# His-Asp

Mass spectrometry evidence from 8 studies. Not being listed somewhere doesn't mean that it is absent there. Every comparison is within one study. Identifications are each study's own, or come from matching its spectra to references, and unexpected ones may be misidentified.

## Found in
liver (Eleutheronema tetradactylum) [1 study]
stomach (Homo sapiens) [1 study]
tumor-associated macrophages (Mus musculus) [1 study]
intestinal contents (Mus musculus) [1 study]
intestinal contents (Mus musculus with Escherichia coli) [1 study]
colon (Rattus norvegicus) [1 study]
blood plasma (Rattus norvegicus) [1 study]

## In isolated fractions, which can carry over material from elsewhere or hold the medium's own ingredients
cell suspension culture, soluble fraction (Arabidopsis thaliana) [1 study]
cultured cells, culture medium (Saccharomyces cerevisiae) [1 study]
cultured cells, culture medium (Saccharomyces cerevisiae with Weissella confusa) [1 study]
cultured cells, culture medium (Weissella confusa) [1 study]